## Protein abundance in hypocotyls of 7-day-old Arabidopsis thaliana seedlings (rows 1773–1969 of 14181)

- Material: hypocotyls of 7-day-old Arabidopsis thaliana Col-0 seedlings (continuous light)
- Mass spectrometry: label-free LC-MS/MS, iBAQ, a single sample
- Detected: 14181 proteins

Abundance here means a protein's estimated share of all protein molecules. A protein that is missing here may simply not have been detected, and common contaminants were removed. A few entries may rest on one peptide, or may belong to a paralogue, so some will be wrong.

1773. PROC1 Pyrroline-5-carboxylate reductase	96 ppm
1774. UGT75D1 UDP-glycosyltransferase 75D1	96 ppm
1775. At1g75680 Endoglucanase 10	95 ppm
1776. At3g13860 Chaperonin CPN60-like 2, mitochondrial	95 ppm
1777. UREG Urease accessory protein G	95 ppm
1778. At5g66720 Probable protein phosphatase 2C 80	95 ppm
1779. RPL7AA Large ribosomal subunit protein eL8z	95 ppm
1780. BCA5 Beta carbonic anhydrase 5, chloroplastic	95 ppm
1781. TPS7 Probable alpha,alpha-trehalose-phosphate synthase [UDP-forming] 7	95 ppm
1782. At3g12260 NADH dehydrogenase [ubiquinone] 1 alpha subcomplex subunit 6	95 ppm
1783. rpl20 Large ribosomal subunit protein bL20c	95 ppm
1784. At5g17530 phosphoglucomutase (alpha-D-glucose-1,6-bisphosphate-dependent)	95 ppm
1785. RP1 Pyruvate, phosphate dikinase regulatory protein 1, chloroplastic	94 ppm
1786. SKD1 Protein SUPPRESSOR OF K(+) TRANSPORT GROWTH DEFECT 1	94 ppm
1787. ABCI7 Protein ABCI7, chloroplastic	94 ppm
1788. CHL Chloroplastic lipocalin	94 ppm
1789. AT1G20220	94 ppm
1790. At1g33600 Leucine-rich repeat (LRR) family protein	94 ppm
1791. OOP Organellar oligopeptidase A, chloroplastic/mitochondrial	94 ppm
1792. ARPN Basic blue protein	94 ppm
1793. AT1G70880	94 ppm
1794. At4g39280 Phenylalanine--tRNA ligase alpha subunit, cytoplasmic	94 ppm
1795. PGIP1 Polygalacturonase inhibitor 1	94 ppm
1796. QCR7-1 Cytochrome b-c1 complex subunit 7-1, mitochondrial	94 ppm
1797. SBT4.12 Subtilisin-like protease SBT4.12	94 ppm
1798. LIL3.2 Light-harvesting complex-like protein 3 isotype 2, chloroplastic	94 ppm
1799. XBCP3	94 ppm
1800. LSM3B Sm-like protein LSM3B	93 ppm
1801. PAE12 Pectin acetylesterase 12	93 ppm
1802. PHOS34 Universal stress protein PHOS34	93 ppm
1803. At2g46540 At2g46540/F11C10.23	93 ppm
1804. PDIL1-6 Protein disulfide isomerase-like 1-6	93 ppm
1805. MSR1 Protein MANNAN SYNTHESIS-RELATED 1	93 ppm
1806. At4g36750 Probable NAD(P)H dehydrogenase (quinone) FQR1-like 2	93 ppm
1807. MBD10 Methyl-CpG-binding domain-containing protein 10	93 ppm
1808. DRG3 Developmentally-regulated G-protein 3	93 ppm
1809. At1g17220 Translation initiation factor IF-2, chloroplastic	93 ppm
1810. UGD3 UDP-glucose 6-dehydrogenase 3	93 ppm
1811. GWD3 Phosphoglucan, water dikinase, chloroplastic	93 ppm
1812. At1g51650 ATP synthase subunit epsilon, mitochondrial	93 ppm
1813. DWF5 7-dehydrocholesterol reductase	93 ppm
1814. HCF173 Protein HIGH CHLOROPHYLL FLUORESCENCE PHENOTYPE 173, chloroplastic	93 ppm
1815. SYP22 Syntaxin-22	93 ppm
1816. At1g07750 AT1G07750 protein	92 ppm
1817. ACBP4 Acyl-CoA-binding domain-containing protein 4	92 ppm
1818. GATA Glutamyl-tRNA(Gln) amidotransferase subunit A, chloroplastic/mitochondrial	92 ppm
1819. ALPHAC-AD AP-2 complex subunit alpha-2	92 ppm
1820. STR11 Rhodanese-like domain-containing protein 11, chloroplastic	92 ppm
1821. QPT Nicotinate-nucleotide pyrophosphorylase [carboxylating], chloroplastic	92 ppm
1822. EXPA9 Expansin-A9	92 ppm
1823. PDS 15-cis-phytoene desaturase, chloroplastic/chromoplastic	92 ppm
1824. At1g52730 Serine-threonine kinase receptor-associated protein	92 ppm
1825. At1g47710 Serpin-ZX	92 ppm
1826. AT1G48860	92 ppm
1827. SMB	92 ppm
1828. PHB6 Prohibitin-6, mitochondrial	91 ppm
1829. At1g71840 Transducin family protein / WD-40 repeat family protein	91 ppm
1830. ABCF3 ABC transporter F family member 3	91 ppm
1831. At5g12940 Leucine-rich repeat-containing N-terminal plant-type domain-containing protein	91 ppm
1832. At2g33410 RRM domain-containing protein	91 ppm
1833. CHI1 Chalcone--flavanone isomerase 1	91 ppm
1834. MAP1B Methionine aminopeptidase 1B, chloroplastic	91 ppm
1835. RPL28 Large ribosomal subunit protein bL28c	91 ppm
1836. rpl23-A Large ribosomal subunit protein uL23cz/uL23cy	91 ppm
1837. At5g16010 3-oxo-5-alpha-steroid 4-dehydrogenase family protein	91 ppm
1838. CATHB3 Cathepsin B-like protease 3	91 ppm
1839. At4g02860 Uncharacterized protein At4g02860	91 ppm
1840. PHB2 Prohibitin-2, mitochondrial	91 ppm
1841. ENODL13 Early nodulin-like protein 13	90 ppm
1842. At3g53970 Probable proteasome inhibitor	90 ppm
1843. LIP2 Octanoyltransferase LIP2, mitochondrial	90 ppm
1844. MVP1 Inactive GDSL esterase/lipase-like protein 25	90 ppm
1845. TIF3H1 Eukaryotic translation initiation factor 3 subunit H	90 ppm
1846. FDH 3-ketoacyl-CoA synthase 10	90 ppm
1847. BGLU22 Beta-glucosidase 22	90 ppm
1848. FAP1 Fatty-acid-binding protein 1	90 ppm
1849. GC1 Epimerase family protein SDR39U1 homolog, chloroplastic	90 ppm
1850. At3g61870 Plant/protein	90 ppm
1851. rpl22 Large ribosomal subunit protein uL22c	90 ppm
1852. KOR Endoglucanase 25	90 ppm
1853. SECA1 Protein translocase subunit SECA1, chloroplastic	90 ppm
1854. EXPA15 Expansin-A15	89 ppm
1855. RABA4A Ras-related protein RABA4a	89 ppm
1856. AGO1 Protein argonaute 1	89 ppm
1857. At4g33360 Uncharacterized protein At4g33360	89 ppm
1858. DPE1 4-alpha-glucanotransferase DPE1, chloroplastic/amyloplastic	89 ppm
1859. CPRD49 GDSL esterase/lipase CPRD49	89 ppm
1860. PP2AA1 Serine/threonine-protein phosphatase 2A 65 kDa regulatory subunit A alpha isoform	89 ppm
1861. At2g39960 Signal peptidase complex subunit 2	89 ppm
1862. LYM2 LysM domain-containing GPI-anchored protein 2	89 ppm
1863. TIC22 Protein TIC 22, chloroplastic	89 ppm
1864. ARAC5 Rac-like GTP-binding protein ARAC5	89 ppm
1865. CAS1 Cycloartenol synthase	89 ppm
1866. RZ1A Glycine-rich RNA-binding protein RZ1A	88 ppm
1867. DRMH1 Dormancy-associated protein homolog 1	88 ppm
1868. PMD2 Peroxisomal and mitochondrial division factor 2	88 ppm
1869. NTF2 Nuclear transport factor 2	88 ppm
1870. STT3A Dolichyl-diphosphooligosaccharide--protein glycosyltransferase subunit STT3A	88 ppm
1871. At1g78140 Uncharacterized methyltransferase At1g78140, chloroplastic	87 ppm
1872. TOC159 Translocase of chloroplast 159, chloroplastic	87 ppm
1873. ASE2 Amidophosphoribosyltransferase 2, chloroplastic	87 ppm
1874. LACS6 Long chain acyl-CoA synthetase 6, peroxisomal	87 ppm
1875. At3g03270 (thale cress) hypothetical protein	87 ppm
1876. CYB561A Transmembrane ascorbate ferrireductase 1	87 ppm
1877. AT5G46020	87 ppm
1878. HPR3 Glyoxylate/hydroxypyruvate reductase HPR3	87 ppm
1879. PYD2 Dihydropyrimidinase	87 ppm
1880. PPOX2 Protoporphyrinogen oxidase 2, chloroplastic/mitochondrial	87 ppm
1881. CLPT1 ATP-dependent Clp protease ATP-binding subunit CLPT1, chloroplastic	87 ppm
1882. ATR2 NADPH--cytochrome P450 reductase 2	87 ppm
1883. At5g64250 Uncharacterized protein	86 ppm
1884. SRP19 Signal recognition particle 19 kDa protein	86 ppm
1885. ADNT1 Mitochondrial adenine nucleotide transporter ADNT1	86 ppm
1886. PAL1 Phenylalanine ammonia-lyase 1	86 ppm
1887. EXL2 Protein EXORDIUM-like 2	86 ppm
1888. RPL36AA Large ribosomal subunit protein eL42z/eL42y	86 ppm
1889. QCR6-1 Cytochrome b-c1 complex subunit 6-1, mitochondrial	86 ppm
1890. CLPP4 ATP-dependent Clp protease proteolytic subunit 4, chloroplastic	86 ppm
1891. NPC3 Non-specific phospholipase C3	86 ppm
1892. PBD1 Proteasome subunit beta type-2-A	86 ppm
1893. At2g21960 Expressed protein	86 ppm
1894. HDT2 Histone deacetylase HDT2	86 ppm
1895. GH3.15 Indole-3-acetic acid-amido synthetase GH3.15	86 ppm
1896. At4g20830 Berberine bridge enzyme-like 19	85 ppm
1897. At5g15910 NAD(P)-binding Rossmann-fold superfamily protein	85 ppm
1898. FTSH8 ATP-dependent zinc metalloprotease FTSH 8, chloroplastic	85 ppm
1899. DDB1A DNA damage-binding protein 1a	85 ppm
1900. VIP3 WD repeat-containing protein VIP3	85 ppm
1901. CXE13 Probable carboxylesterase 13	85 ppm
1902. At5g04420 Acyl-CoA-binding domain-containing protein	85 ppm
1903. IPP1 Isopentenyl-diphosphate Delta-isomerase I, chloroplastic	85 ppm
1904. AT5G43960	85 ppm
1905. MAP65-1 65-kDa microtubule-associated protein 1	85 ppm
1906. MPC3 Mitochondrial pyruvate carrier 3	85 ppm
1907. LHCB4.3 Chlorophyll a-b binding protein CP29.3, chloroplastic	85 ppm
1908. G6PD2 Glucose-6-phosphate 1-dehydrogenase 2, chloroplastic	85 ppm
1909. CP12-2 Calvin cycle protein CP12-2, chloroplastic	85 ppm
1910. NRPB5A DNA-directed RNA polymerases II and IV subunit 5A	85 ppm
1911. HEME1 Uroporphyrinogen decarboxylase 1, chloroplastic	85 ppm
1912. KPNB1 Importin subunit beta-1	85 ppm
1913. At5g05670 Signal recognition particle receptor subunit beta	85 ppm
1914. AT1G20225	85 ppm
1915. G6PD5 Glucose-6-phosphate 1-dehydrogenase 5, cytoplasmic	85 ppm
1916. ERD15 Protein EARLY RESPONSIVE TO DEHYDRATION 15	85 ppm
1917. EIF2B Eukaryotic translation initiation factor 2 subunit beta	85 ppm
1918. At5g42850 Thioredoxin-like protein Clot	84 ppm
1919. At4g39970 Haloacid dehalogenase-like hydrolase domain-containing protein At4g39970	84 ppm
1920. TIP3-1 Aquaporin TIP3-1	84 ppm
1921. At1g27030 2-oxoadipate dioxygenase/decarboxylase	84 ppm
1922. PFK3 ATP-dependent 6-phosphofructokinase 3	84 ppm
1923. VLN4 Villin-4	84 ppm
1924. CLO 110 kDa U5 small nuclear ribonucleoprotein component CLO	84 ppm
1925. RPL19B Large ribosomal subunit protein eL19z	84 ppm
1926. BOB1 Protein BOBBER 1	84 ppm
1927. AGAL1 Alpha-galactosidase 1	84 ppm
1928. AKR4C8 Aldo-keto reductase family 4 member C8	84 ppm
1929. CCB1 Protein COFACTOR ASSEMBLY OF COMPLEX C SUBUNIT B CCB1, chloroplastic	84 ppm
1930. NAGK Acetylglutamate kinase, chloroplastic	84 ppm
1931. At4g10300 (S)-ureidoglycine aminohydrolase cupin domain-containing protein	84 ppm
1932. MIC10 MICOS complex subunit MIC10	84 ppm
1933. IGPS Indole-3-glycerol phosphate synthase, chloroplastic	84 ppm
1934. At5g12110 Elongation factor 1-beta 1	84 ppm
1935. FAH Fumarylacetoacetase	84 ppm
1936. TIM50 Mitochondrial import inner membrane translocase subunit TIM50	83 ppm
1937. AT4G02850	83 ppm
1938. RPL14A Large ribosomal subunit protein eL14z	83 ppm
1939. At4g16380 Heavy metal transport/detoxification superfamily protein	83 ppm
1940. IPMS2 2-isopropylmalate synthase 2, chloroplastic	83 ppm
1941. PAO5 Probable polyamine oxidase 5	83 ppm
1942. APP2 Aminopeptidase P2	83 ppm
1943. FOLD4 Bifunctional protein FolD 4, chloroplastic	83 ppm
1944. UGLYAH (S)-ureidoglycine aminohydrolase	83 ppm
1945. EBM Mannosylglycoprotein endo-beta-mannosidase	83 ppm
1946. KEA1 K(+) efflux antiporter 1, chloroplastic	83 ppm
1947. MPK3 Mitogen-activated protein kinase 3	83 ppm
1948. P4H2 Prolyl 4-hydroxylase 2	83 ppm
1949. PDIL1-3 Protein disulfide isomerase-like 1-3	83 ppm
1950. HDT4 Histone deacetylase HDT4	83 ppm
1951. At2g25280 Protein MEMO1	83 ppm
1952. VHA-F V-type proton ATPase subunit F	83 ppm
1953. TGD1 Protein TRIGALACTOSYLDIACYLGLYCEROL 1, chloroplastic	83 ppm
1954. UKL2 Uridine/cytidine kinase UKL1, chloroplastic	83 ppm
1955. SOUL-1	83 ppm
1956. At5g11810 Uncharacterized protein	82 ppm
1957. HIT4 Protein HEAT INTOLERANT 4	82 ppm
1958. DEK3 DEK domain-containing chromatin-associated protein 3	82 ppm
1959. AKR4C10 Aldo-keto reductase family 4 member C10	82 ppm
1960. CLPR4 ATP-dependent Clp protease proteolytic subunit-related protein 4, chloroplastic	82 ppm
1961. At5g15320 ATP synthase E chain	82 ppm
1962. ATHX Thioredoxin X, chloroplastic	82 ppm
1963. ACC1 Acetyl-CoA carboxylase 1	82 ppm
1964. MRF3 MA3 DOMAIN-CONTAINING TRANSLATION REGULATORY FACTOR 3	82 ppm
1965. CPN60B2 Chaperonin 60 subunit beta 2, chloroplastic	82 ppm
1966. RPL35 Large ribosomal subunit protein bL35c	82 ppm
1967. GRXS17 Monothiol glutaredoxin-S17	82 ppm
1968. At3g12345 (thale cress) hypothetical protein	82 ppm
1969. MES3 Methylesterase 3	81 ppm